Title: PI 39:4

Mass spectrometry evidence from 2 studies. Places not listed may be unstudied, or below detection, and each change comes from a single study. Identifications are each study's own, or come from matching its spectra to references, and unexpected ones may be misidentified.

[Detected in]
heart left ventricle (Homo sapiens) — 1 study
ovary (Mytilus edulis) — 1 study
testis (Mytilus edulis) — 1 study